== Succinylcarnitine ==

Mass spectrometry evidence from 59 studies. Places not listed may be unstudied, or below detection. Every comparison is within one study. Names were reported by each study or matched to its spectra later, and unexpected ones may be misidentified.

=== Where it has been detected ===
- blood plasma (Homo sapiens)  14 studies
- blood serum (Homo sapiens)  8 studies
- blood serum (Mus musculus)  6 studies
- urine (Homo sapiens)  4 studies
- feces (Homo sapiens)  3 studies
- liver (Mus musculus)  3 studies
- breast milk (Homo sapiens)  2 studies
- gastrocnemius muscle (Mus musculus)  2 studies
- blood plasma (Mus musculus)  2 studies
- quadriceps muscle (Mus musculus)  2 studies
- brain (Mus musculus)  2 studies
- milk (Bos taurus)  1 study
- skeletal muscle (Capra hircus)  1 study
- HEK293 cells (Homo sapiens)  1 study
- colostrum (Homo sapiens)  1 study
- bronchial epithelial lining fluid (Homo sapiens)  1 study
- sputum (Homo sapiens)  1 study
- skin (Homo sapiens)  1 study
- patient-derived xenograft tumor (Homo sapiens with Mus musculus)  1 study
- breast tumor (Homo sapiens)  1 study
- meconium (Homo sapiens)  1 study
- leukocytes (Homo sapiens)  1 study
- MCF-7 cells (Homo sapiens)  1 study
- MDA-MB-231 cells (Homo sapiens)  1 study
- glioblastoma xenograft (Homo sapiens with Mus musculus)  1 study
- pancreas (Homo sapiens)  1 study
- Panc 10.05 cells (Homo sapiens)  1 study
- colon (Macaca fascicularis)  1 study
- cecal contents (Mus musculus)  1 study
- lung (Mus musculus)  1 study
- lens (Mus musculus)  1 study
- lens fiber cells (Mus musculus)  1 study
- epididymal white adipose tissue (Mus musculus)  1 study
- skeletal muscle (Mus musculus)  1 study
- visceral white adipose tissue (Mus musculus)  1 study
- prostate (Mus musculus)  1 study
- fetal serum (Mus musculus)  1 study
- cerebral cortex (Mus musculus)  1 study
- embryonic fibroblasts (Mus musculus)  1 study
- striatum (Mus musculus)  1 study
- heart (Mus musculus)  1 study
- cecal content (Rattus norvegicus)  1 study
- blood serum (Sus scrofa)  1 study
- heart (Sus scrofa)  1 study

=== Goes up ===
- mid-brain segment including basal ganglia of C57BL/6 mice | postnatal day 56 vs postnatal day 21, vehicle-treated | 1.5-fold (n=6)
- feces of female C57BL/6J mice | antibiotic treatment vs untreated | 14-fold (n=8)
- lenses of wild-type C57BL/6J mice | postnatal day 3 vs embryonic day 18 | 2.1-fold (n=4)
- skin biopsies from the lower leg of older human adults | acute wound edge day 1 vs unwounded skin | 2.1-fold (n=13)
- skin biopsies from the lower leg of older human adults | acute wound edge day 7 vs unwounded skin | 1.5-fold (n=13)

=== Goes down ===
- pancreatic tissue from patients with pancreatic ductal adenocarcinoma | PDAC tumor vs non-tumor pancreatic tissue | 4-fold (n=33)